== Serum metabolites in non-functioning pituitary neuroendocrine tumour patients versus healthy adults, negative-mode LC-MS ==

Non-functioning pituitary neuroendocrine tumours arise in the anterior pituitary but do not secrete hormones in excess. They usually come to attention through mass effects such as visual loss or reduced output of other pituitary hormones. Fasting morning serum from newly diagnosed patients, taken before surgery, was compared with serum from healthy volunteers by untargeted reverse-phase LC-MS in negative ion mode.

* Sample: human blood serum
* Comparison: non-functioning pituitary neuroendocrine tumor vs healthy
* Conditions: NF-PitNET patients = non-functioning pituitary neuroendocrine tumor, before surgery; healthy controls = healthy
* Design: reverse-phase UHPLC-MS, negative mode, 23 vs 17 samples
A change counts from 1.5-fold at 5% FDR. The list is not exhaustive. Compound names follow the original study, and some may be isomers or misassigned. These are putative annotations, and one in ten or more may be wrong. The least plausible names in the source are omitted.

Of 90 compounds compared, 4 were higher and 6 lower in “NF-PitNET patients” than in “healthy controls”.

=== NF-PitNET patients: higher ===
Metabolite,Fold change
2-Hydroxycaproic acid,1.7x
Hypoxanthine,1.7x
Glutamic acid,1.6x
N-Acetyltryptophan,1.5x

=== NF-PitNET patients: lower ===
Molecule,Fold change
Caprylic acid,2.5x
FA 22:5,2.1x
Capric acid,1.7x
Docosahexaenoic acid,1.6x
Adrenic acid,1.5x
Arachidonic acid,1.5x

Most of the lower metabolites in patients are free fatty acids, both medium-chain (caprylic, capric) and long-chain polyunsaturated (docosahexaenoic, arachidonic, adrenic and a 22:5 species). On the higher side are hypoxanthine, glutamic acid and 2-hydroxycaproic acid. The two groups were not matched for sex or body mass index, and both can influence circulating lipids and steroids; hypoxanthine and glutamate can also rise if blood stands before processing.